# Metabolite changes in human Hep-G2 cells after 2 h of phenanthrene-9,10-dione (reversed-phase, positive mode)

Hep-G2 human hepatoblastoma cells received 24.8 µM phenanthrene-9,10-dione, a concentration chosen to be just subtoxic, or the DMSO vehicle, for 2 h. This quinone, found in diesel exhaust particles, undergoes redox cycling that consumes reducing equivalents and generates reactive oxygen species. Cell extracts were analysed by reversed-phase LC-MS in positive ion mode.

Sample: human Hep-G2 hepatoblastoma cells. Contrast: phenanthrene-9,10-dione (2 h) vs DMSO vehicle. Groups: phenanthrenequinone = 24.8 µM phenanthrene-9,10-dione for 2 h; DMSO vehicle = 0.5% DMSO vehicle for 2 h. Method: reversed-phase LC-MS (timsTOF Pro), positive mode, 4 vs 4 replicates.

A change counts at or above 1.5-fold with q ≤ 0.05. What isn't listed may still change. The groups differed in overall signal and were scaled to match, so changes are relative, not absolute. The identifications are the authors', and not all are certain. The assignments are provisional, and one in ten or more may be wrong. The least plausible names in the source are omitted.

Of 66 compounds compared, 8 were higher and 14 lower in “phenanthrenequinone” than in “DMSO vehicle”.

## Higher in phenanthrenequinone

| metabolite | factor |
| --- | --- |
| CAR 16:0 | 7.1x |
| CAR 14:0 | 5.7x |
| Arginine | 2.9x |
| CAR 18:1 | 2.4x |
| CAR 2:0 | 2.1x |
| NADP+ | 1.7x |
| Oleoyl ethanolamide | 1.6x |
| Glu-Tyr | 1.5x |

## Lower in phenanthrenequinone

| molecule | factor |
| --- | --- |
| NAD+ | 5.2x |
| Leu-Glu | 4.3x |
| CAR 3:0 | 3.8x |
| Phe-Ser | 3.7x |
| AMP | 3.3x |
| Glutathione disulfide | 3.1x |
| UMP | 3x |
| Ser-Tyr | 3x |
| UDP | 2.9x |
| Sphingosine | 2.7x |
| Sphinganine | 2.2x |
| Phe-Val | 1.9x |
| Ser-Phe | 1.7x |
| Ser-Leu | 1.7x |

Long-chain acylcarnitines (CAR 14:0, 16:0, 18:1) go up. NAD+, AMP, UMP, UDP and glutathione disulfide go down. A similar pattern follows other redox-active and mitochondrial toxicants.